**Quercetin 3-O-glucoside-7-O-rhamnoside**

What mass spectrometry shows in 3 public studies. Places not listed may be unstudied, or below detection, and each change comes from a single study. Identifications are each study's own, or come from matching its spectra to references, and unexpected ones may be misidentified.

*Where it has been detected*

  flower (Arabidopsis thaliana) [1 study]
  seed (Chenopodium album) [1 study]
  seed (Chenopodium quinoa) [1 study]

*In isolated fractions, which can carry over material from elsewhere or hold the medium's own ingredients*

  cell suspension culture, soluble fraction (Arabidopsis thaliana) [1 study]